Cecal bile acids in mice refed a high-fat diet after prior chow, calorie restriction or high-fat feeding

Male C57BL/6J mice were kept for 12 weeks on chow, on calorie restriction (60% of the calories eaten by chow-fed mice) or on a high-fat diet (D12492), and all were then fed the high-fat diet for 4 more weeks. This models the weight regain that follows dieting. Cecal bile acids were measured by targeted liquid chromatography–tandem mass spectrometry.

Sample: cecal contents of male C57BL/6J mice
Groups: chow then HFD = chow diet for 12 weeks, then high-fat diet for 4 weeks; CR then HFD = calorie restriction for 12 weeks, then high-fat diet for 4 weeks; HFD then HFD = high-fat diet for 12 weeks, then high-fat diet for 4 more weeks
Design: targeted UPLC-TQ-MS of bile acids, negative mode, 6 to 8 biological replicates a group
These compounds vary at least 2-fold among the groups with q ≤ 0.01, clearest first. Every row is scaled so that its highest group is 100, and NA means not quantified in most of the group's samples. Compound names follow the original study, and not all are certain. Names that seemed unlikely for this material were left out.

| compound | chow then HFD | CR then HFD | HFD then HFD |
| --- | --- | --- | --- |
| Hyodeoxycholic acid | 21 | 81 | 100 |
| Dehydrolithocholic acid | 10 | 100 | 90 |
| Tauro-beta-muricholic acid | 100 | 28 | 15 |
| Glycocholic acid | 100 | 18 | 36 |
| Cholic acid | 100 | 15 | 36 |
| Lithocholic acid | 18 | 86 | 100 |
| Hyocholic acid | 31 | 45 | 100 |
| Tauro-omega-muricholic acid | 100 | 28 | 30 |
| Chenodeoxycholic acid | 100 | 37 | 86 |

Lithocholic, dehydrolithocholic and hyodeoxycholic acids are low in mice with a chow history and high in both other groups. Taurine-conjugated muricholic acids, cholic acid and glycocholic acid peak in the prior-chow group. This points to a history-dependent difference in bacterial bile acid transformation.